# Succinic acid (entries 1 to 259 of 778)

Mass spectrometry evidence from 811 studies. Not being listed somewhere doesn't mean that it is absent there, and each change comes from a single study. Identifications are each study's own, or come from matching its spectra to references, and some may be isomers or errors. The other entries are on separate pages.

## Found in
- blood plasma (Homo sapiens) | 44 studies
- feces (Mus musculus) | 41 studies
- blood serum (Mus musculus) | 39 studies
- feces (Homo sapiens) | 33 studies
- blood serum (Homo sapiens) | 24 studies
- liver (Mus musculus) | 24 studies
- blood plasma (Mus musculus) | 15 studies
- colon contents (Mus musculus) | 12 studies
- urine (Homo sapiens) | 11 studies
- cecal contents (Mus musculus) | 10 studies
- blood serum (Rattus norvegicus) | 9 studies
- rumen fluid (Bos taurus) | 8 studies
- cultured cells (Escherichia coli) | 8 studies
- saliva (Homo sapiens) | 8 studies
- heart (Mus musculus) | 8 studies
- blood (Homo sapiens) | 7 studies
- brain (Mus musculus) | 7 studies
- leaf (Arabidopsis thaliana) | 6 studies
- liver (Rattus norvegicus) | 6 studies
- cultured cells (Staphylococcus aureus) | 6 studies
- cecal contents (Gallus gallus) | 5 studies
- kidney (Mus musculus) | 5 studies
- milk (Bos taurus) | 4 studies
- head (Drosophila melanogaster) | 4 studies
- bone marrow-derived macrophages (Mus musculus) | 4 studies
- intestinal contents (Mus musculus) | 4 studies
- gastrocnemius muscle (Mus musculus) | 4 studies
- cultured cells (Saccharomyces cerevisiae) | 4 studies
- cultured cells (Salmonella enterica) | 4 studies
- cultured cells (Candida albicans) | 3 studies
- cultured cells (Chlamydomonas reinhardtii) | 3 studies
- AGS cells (Homo sapiens) | 3 studies
- breast milk (Homo sapiens) | 3 studies
- red blood cells (Homo sapiens) | 3 studies
- RAW264.7 cells (Mus musculus) | 3 studies
- colon (Mus musculus) | 3 studies
- leaf (Nicotiana tabacum) | 3 studies
- feces (Rattus norvegicus) | 3 studies
- blood plasma (Rattus norvegicus) | 3 studies
- cultured cells (Schizosaccharomyces pombe) | 3 studies
- blood plasma (Sus scrofa) | 3 studies
- feces (Sus scrofa) | 3 studies
- hindgut (Apis mellifera) | 2 studies
- root (Arabidopsis thaliana) | 2 studies
- leaf (Arabidopsis thaliana with Pseudomonas syringae) | 2 studies
- shoot (Arabidopsis thaliana) | 2 studies
- seed (Arabidopsis thaliana) | 2 studies
- mycelium (Aspergillus fumigatus) | 2 studies
- cultured cells (Bacillus siamensis) | 2 studies
- blood plasma (Bos taurus) | 2 studies
- leaf (Camellia sinensis) | 2 studies
- cultured cells (Candida glabrata) | 2 studies
- rumen fluid (Capra hircus) | 2 studies
- intestinal contents (Cyprinus carpio) | 2 studies
- larva (Danio rerio) | 2 studies
- blood serum (Gallus gallus) | 2 studies
- root (Glycine max) | 2 studies
- HEK293 cells (Homo sapiens) | 2 studies
- colon (Homo sapiens) | 2 studies
- nasal lavage fluid (Homo sapiens) | 2 studies
- U2OS cells (Homo sapiens) | 2 studies
- A549 cells (Homo sapiens) | 2 studies
- sputum (Homo sapiens) | 2 studies
- Jurkat cells (Homo sapiens) | 2 studies
- THP-1 cells (Homo sapiens) | 2 studies
- HepG2 cells (Homo sapiens) | 2 studies
- cultured cells (Klebsiella pneumoniae) | 2 studies
- shoot (Lotus japonicus) | 2 studies
- root (Medicago sativa) | 2 studies
- cerebral cortex (Mus musculus) | 2 studies
- bone marrow-derived dendritic cells (Mus musculus) | 2 studies
- brown adipocytes (Mus musculus) | 2 studies
- placenta (Mus musculus) | 2 studies
- hippocampus (Mus musculus) | 2 studies
- liver tumor (Mus musculus) | 2 studies
- urine (Mus musculus) | 2 studies
- immortalized bone marrow-derived macrophages (Mus musculus) | 2 studies
- liver (Oncorhynchus mykiss) | 2 studies
- seed (Oryza sativa) | 2 studies
- grain (Oryza sativa) | 2 studies
- rumen fluid (Ovis aries) | 2 studies
- longissimus dorsi muscle (Ovis aries) | 2 studies
- blood serum (Ovis aries) | 2 studies
- cultured cells (Pseudomonas aeruginosa) | 2 studies
- kidney (Rattus norvegicus) | 2 studies
- urine (Rattus norvegicus) | 2 studies
- leaf (Solanum tuberosum) | 2 studies
- cultured cells (Streptococcus pneumoniae) | 2 studies
- blood serum (Sus scrofa) | 2 studies
- heart (Sus scrofa) | 2 studies
- immature Sertoli cells (Sus scrofa) | 2 studies
- biceps femoris muscle (Sus scrofa) | 2 studies
- cultured cells (Synechococcus sp.) | 2 studies
- cultured cells (Thalassiosira pseudonana) | 2 studies
- leaf (Triticum aestivum) | 2 studies
- bloodstream form (Trypanosoma brucei) | 2 studies
- leaf (Vitis vinifera) | 2 studies
- whey (Acetobacter fabarum with Lactococcus lactis with Bos taurus) | 1 study
- whey (Acetobacter ghanensis with Lactococcus lactis with Bos taurus) | 1 study
- intestinal contents (Acrossocheilus fasciatus) | 1 study
- salivary gland (Aedes aegypti) | 1 study
- whole body minus foot (Aequiyoldia eightsii) | 1 study
- leaf (Agave americana) | 1 study
- milk (Ailuropoda melanoleuca) | 1 study
- cultured cells (Alexandrium pacificum) | 1 study
- cultured cells (Alexandrium sp.) | 1 study
- leaf (Amaranthus caudatus) | 1 study
- seed (Amaranthus caudatus) | 1 study
- leaf (Amaranthus cruentus) | 1 study
- seed (Amaranthus cruentus) | 1 study
- leaf (Amaranthus hypochondriacus) | 1 study
- seed (Amaranthus hypochondriacus) | 1 study
- cultured cells (Amphidinium sp.) | 1 study
- larva (Anisakis simplex) | 1 study
- adult female (Anopheles gambiae) | 1 study
- embryo (Anopheles gambiae) | 1 study
- abdomen (Apis mellifera) | 1 study
- liver (Aquarana catesbeiana) | 1 study
- leaf (Arabidopsis lyrata) | 1 study
- seedling (Arabidopsis thaliana) | 1 study
- cell suspension culture (Arabidopsis thaliana) | 1 study
- aerial parts (Arabidopsis thaliana) | 1 study
- root (Arachis hypogaea) | 1 study
- shoot (Arachis hypogaea) | 1 study
- conidia (Aspergillus nidulans) | 1 study
- polyp (Aurelia coerulea) | 1 study
- polyp (Aurelia coerulea with Bacillus paramycoides) | 1 study
- fruiting body (Auricularia heimuer) | 1 study
- grain (Avena sativa) | 1 study
- cultured cells (Bacteria) | 1 study
- taproot (Beta vulgaris) | 1 study
- hemolymph (Bombus terrestris) | 1 study
- midgut (Bombyx mori) | 1 study
- whole organism (Bombyx mori) | 1 study
- Malpighian tubules (Bombyx mori) | 1 study
- whole larva (Bombyx mori) | 1 study
- lung (Bos grunniens) | 1 study
- liver (Bos grunniens) | 1 study
- rumen fluid (Bos grunniens) | 1 study
- jejunal contents (Bos grunniens) | 1 study
- liver (Bos taurus) | 1 study
- rectal contents (Bos taurus) | 1 study
- blood serum (Bos taurus) | 1 study
- colostrum (Bos taurus) | 1 study
- mammary gland (Bos taurus) | 1 study
- mesophyll cells (Brassica napus) | 1 study
- root (Brassica rapa) | 1 study
- L4/young adult (Caenorhabditis elegans) | 1 study
- young adult (Caenorhabditis elegans) | 1 study
- leaf (Camelina sativa) | 1 study
- tea infusion (Camellia sinensis) | 1 study
- biofilm (Candida albicans) | 1 study
- biofilm (Candida albicans with Staphylococcus aureus) | 1 study
- blood plasma (Canis lupus familiaris) | 1 study
- blood serum (Canis lupus familiaris) | 1 study
- inflorescence (Cannabis sativa) | 1 study
- blood plasma (Capra hircus) | 1 study
- skeletal muscle (Capra hircus) | 1 study
- skin (Capra hircus) | 1 study
- rectal contents (Capra hircus) | 1 study
- blood serum (Capra hircus) | 1 study
- feces (Capra hircus) | 1 study
- ovary (Capra hircus) | 1 study
- uterus (Capra hircus) | 1 study
- shoot apical meristem (Carica papaya) | 1 study
- antler tip mesenchyme (Cervus nippon) | 1 study
- cultured cells (Chaetoceros affinis) | 1 study
- cultured cells (Chaetoceros sp.) | 1 study
- leaf (Chimonobambusa quadrangularis) | 1 study
- cultured cells (Chlorella) | 1 study
- cultured cells (Chlorella sp.) | 1 study
- pistil (Clematis) | 1 study
- cultured cells (Comamonas testosteroni) | 1 study
- sperm (Crassostrea gigas) | 1 study
- oocytes (Crassostrea gigas) | 1 study
- whole plant (Cremastra appendiculata) | 1 study
- CHO cells (Cricetulus griseus) | 1 study
- needle (Cryptomeria fortunei) | 1 study
- leaf (Cucumis sativus) | 1 study
- root (Cucurbita pepo) | 1 study
- bulbil (Dioscorea polystachya) | 1 study
- cultured cells (Ditylum sp.) | 1 study
- whole body (Drosophila melanogaster) | 1 study
- hemolymph (Drosophila melanogaster) | 1 study
- muscle (Drosophila melanogaster) | 1 study
- third instar larva (Drosophila melanogaster) | 1 study
- cultured cells (Dunaliella sp.) | 1 study
- cultured cells (Edwardsiella tarda) | 1 study
- gut (Eisenia fetida) | 1 study
- whole organism (Eisenia fetida) | 1 study
- liver (Eleutheronema tetradactylum) | 1 study
- cultured cells (Emiliania huxleyi) | 1 study
- leaf (Epimedium brevicornu) | 1 study
- leaf (Epimedium brevicornu with Aspergillus cristatus) | 1 study
- epidermis (Epinephelus fuscoguttatus x Epinephelus lanceolatus) | 1 study
- blood plasma (Equus caballus) | 1 study
- hepatopancreas (Eriocheir sinensis) | 1 study
- cultured cells (Euglena gracilis) | 1 study
- blood serum (Felis catus) | 1 study
- feces (Felis catus) | 1 study
- fruit (Fragaria x ananassa) | 1 study
- fruit (Fragaria × ananassa) | 1 study
- lung (Gallus gallus) | 1 study
- lung (Gallus gallus with Avian orthoavulavirus 1) | 1 study
- ileal contents (Gallus gallus) | 1 study
- blood plasma (Gallus gallus) | 1 study
- blood plasma (Gallus gallus with Mycoplasma synoviae) | 1 study
- intestinal contents (Gallus gallus) | 1 study
- cecum (Gallus gallus) | 1 study
- liver (Gallus gallus) | 1 study
- subcutaneous adipose tissue (Gallus gallus domesticus) | 1 study
- fruit peel (Garcinia mangostana) | 1 study
- fruit flesh (Garcinia mangostana) | 1 study
- cultured cells (Gephyrocapsa oceanica) | 1 study
- trophozoites (Giardia duodenalis) | 1 study
- trophozoites (Giardia duodenalis with Giardia lamblia virus) | 1 study
- mycelium (Glomerella cingulata) | 1 study
- hypocotyl (Glycine max with Rhizoctonia solani) | 1 study
- tempeh (Glycine max with Rhizopus sp.) | 1 study
- leaf (Glycine max) | 1 study
- seed (Glycine max) | 1 study
- stem (Glycine max) | 1 study
- leaf (Glycine soja) | 1 study
- root (Glycine soja) | 1 study
- cultured cells (Hannaella zeae) | 1 study
- cultured cells (Helicobacter pylori) | 1 study
- cultured cells (Heterosigma akashiwo) | 1 study
- cervicovaginal fluid (Homo sapiens) | 1 study
- nasal cavity (Homo sapiens) | 1 study
- liver (Homo sapiens) | 1 study
- iPSC-derived cardiomyocytes (Homo sapiens) | 1 study
- HCCLM3 cells (Homo sapiens) | 1 study
- HAP1 cells (Homo sapiens) | 1 study
- colorectal tumor (Homo sapiens) | 1 study
- carotid atherosclerotic plaque (Homo sapiens) | 1 study
- NCI-H2452 cells (Homo sapiens) | 1 study
- NCI-H28 cells (Homo sapiens) | 1 study
- vagina (Homo sapiens) | 1 study
- brain organoids (Homo sapiens) | 1 study
- HCT116 cells (Homo sapiens) | 1 study
- Huh7 cells (Homo sapiens) | 1 study
- H1792 cells (Homo sapiens) | 1 study
- colostrum (Homo sapiens) | 1 study
- engineered heart tissue (Homo sapiens) | 1 study
- dried blood spot (Homo sapiens) | 1 study
- endometrial cancer cells (Homo sapiens) | 1 study
- diabetic foot ulcer (Homo sapiens with Staphylococcus aureus) | 1 study
- THLE-2 cells (Homo sapiens) | 1 study
- monocytes (Homo sapiens) | 1 study
- synovial fluid (Homo sapiens) | 1 study
- thrombus (Homo sapiens) | 1 study
- seminal plasma (Homo sapiens) | 1 study
- A549 cells (Homo sapiens with Alphainfluenzavirus influenzae) | 1 study
- glioma cells (Homo sapiens) | 1 study
- pluripotent stem cells (Homo sapiens) | 1 study
- definitive endoderm (Homo sapiens) | 1 study
- kidney (Homo sapiens) | 1 study
- vitreous humor (Homo sapiens) | 1 study
- biliary organoids (Homo sapiens) | 1 study